Metabolites detected in wild-type human pluripotent stem cells by HILIC LC-MS

Wild-type human pluripotent stem cells were extracted with an acetonitrile–methanol–water solvent. Polar metabolites were profiled by hydrophilic interaction chromatography coupled to an Orbitrap mass spectrometer, and identities were matched to a library of authentic standards. These cells serve as the undifferentiated reference in a study of how the scaffolding protein AMOTL2 influences germ layer choice.

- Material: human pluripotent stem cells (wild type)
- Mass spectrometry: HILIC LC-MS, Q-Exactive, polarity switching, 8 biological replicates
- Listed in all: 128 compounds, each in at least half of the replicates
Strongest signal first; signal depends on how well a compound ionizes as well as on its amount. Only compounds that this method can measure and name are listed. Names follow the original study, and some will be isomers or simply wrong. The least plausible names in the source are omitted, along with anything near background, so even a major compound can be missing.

- Phosphocholine
- Proline
- Palmitic acid
- Pantothenic acid
- Glutamic acid
- Creatine
- Leucine
- Glutathione
- Isoleucine
- Lactic acid
- Arginine
- AMP
- Hypoxanthine
- Malic acid
- Betaine
- Glutamine
- Nicotinamide
- N-Acetylaspartic acid
- Valine
- Methionine
- Threonine
- Adenosine
- Aspartic acid
- Tyrosine
- ADP
- Oleic acid
- Myristic acid
- Lysine
- N-Acetylserine
- 5'-Methylthioadenosine
- Phenylalanine
- Pyroglutamic acid
- Cystathionine
- Tryptophan
- Kynurenine
- Guanine
- Deoxycarnitine
- Asparagine
- UDP-N-acetylgalactosamine
- N-Acetylglutamic acid
- Serine
- 4-Guanidinobutanoic acid
- N6,N6,N6-Trimethyllysine
- GABA
- Glycine
- UMP
- Palmitoleic acid
- Lauric acid
- S-Adenosylmethionine
- ATP
- Glutathione disulfide
- Imidazoleacetic acid
- Taurine
- N-Acetylalanine
- UDP-glucose
- Creatinine
- Succinic acid
- 3-Hydroxy-3-methylglutaric acid
- GMP
- Gluconic acid
- UDP
- Linoleic acid
- UDP-glucuronic acid
- Pyruvic acid
- myo-Inositol
- Argininosuccinic acid
- Inosine
- CMP
- NAD+
- Ornithine
- Hydroxyproline
- Caprylic acid
- Galactitol
- Heptadecanoic acid
- IMP
- Methyl-2-oxovaleric acid
- S-Adenosylhomocysteine
- Citrulline
- NADH
- N-Acetylneuraminic acid
- cis-Aconitic acid
- 2-Oxoglutaric acid
- Arachidic acid
- 2-Aminoadipic acid
- Cytidine
- Coenzyme A
- CDP-choline
- Carnitine
- N-Acetylmethionine
- CAR 2:0
- Adenylosuccinic acid
- Xanthine
- Guanosine
- Dihydroxyacetone phosphate
- cAMP
- NADPH
- Thiamine pyrophosphate
- CAR 3:0
- Erucic acid
- Hypotaurine
- Pyridoxal
- N-Acetylasparagine
- Glycerol 3-phosphate
- Nervonic acid
- NADP+
- Glucosamine 6-phosphate
- dTMP
- ADP-ribose
- gamma-Glu-Cys
- dAMP
- Uracil
- GDP-glucose
- Acetyl-CoA
- Erythritol
- FAD
- Phosphoserine
- Pterin
- Uridine
- Biotin
- Ophthalmic acid
- Glucuronic acid
- Cysteic acid
- Xanthosine 5'-monophosphate
- NMN
- dATP
- dCDP
- Allantoin
- Folic acid

Phosphocholine, proline, glutamate, creatine and glutathione are among the strongest signals, as expected for actively growing cells. Pantothenic acid is also prominent; this vitamin is supplied in stem cell culture media. Signal intensity depends on how well each compound ionizes, so ranks between different compounds are only a rough guide to amount. The eight profiles are repeat measurements of four biological replicates.